Metabolites and lipids of whole mouse brain, negative-ion LC-MS

Whole brains from adult female mice fed an ordinary chow diet were extracted with cold aqueous methanol and profiled by untargeted reverse-phase LC-MS/MS in negative ion mode. These mice served as untreated controls in a study of how chronic olanzapine, an antipsychotic, affects gut microbial metabolites such as ergothioneine and, in turn, the brain.

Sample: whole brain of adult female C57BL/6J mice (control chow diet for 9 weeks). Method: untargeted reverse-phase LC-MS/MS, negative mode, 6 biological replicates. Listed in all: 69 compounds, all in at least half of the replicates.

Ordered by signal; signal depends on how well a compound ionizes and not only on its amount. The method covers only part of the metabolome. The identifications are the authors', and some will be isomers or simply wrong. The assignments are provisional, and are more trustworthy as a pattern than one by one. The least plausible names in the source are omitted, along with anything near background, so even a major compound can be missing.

Cer 18:1;O2/18:0; PS 18:0_22:6; PE P-18:0_22:6; PE 18:0_22:6; PS 18:0_18:1; AMP; PI 18:0_20:4; PE 18:0_20:4.
Inosine; PC 16:0_16:0; PE P-18:0_20:4; PC 16:0_18:1; PE 16:0_18:1; GM1 18:1;O2/18:0; N-Acetylaspartylglutamic acid; Glutamic acid.
Cer 18:1;O2/20:0; Ascorbic acid; Glutathione; PS 18:1_18:1; Uridine; PE P-16:0_22:4; SM 18:1;O2/18:0; Glycerol 3-phosphate.
PE 18:0_22:4; GM1 18:1;O2/20:0; myo-Inositol; Pyrophosphate; Ribose 1-phosphate; Glutathione disulfide; PI 18:0_22:6; LPI 20:4.
N-Acetylalanine; LPE 22:6; Malic acid; LPI 18:0; Coenzyme A; PI 18:0_18:1; Dehydroascorbic acid; ADP.
Homocarnosine; LPE 18:0; GD3 18:1;O2/18:0; UDP-N-acetylglucosamine; Succinic acid; IMP; LPE 20:4; Arginine.
PS 18:1_22:6; NADH; Phenylalanine; Tyrosine; GM1 18:1;O2/18:1; Phosphoethanolamine; Xanthine; Tryptophan.
LPE 18:1; GTP; LPE 16:0; UMP; CDP-ethanolamine; LPI 18:1; LPI 16:0; PIP 18:0/20:4.
Cerebronic acid; ATP; 6-Phosphogluconic acid; GDP; Isethionic acid.

Membrane lipids lead the list, especially phosphatidylserine and ethanolamine plasmalogens carrying docosahexaenoic (22:6) or arachidonic (20:4) chains, together with ceramides and GM1 gangliosides, all typical of neural membranes and myelin. The neuronal dipeptide N-acetylaspartylglutamate is also prominent. Whole brain was sampled without perfusion being described, so some signal may come from residual blood.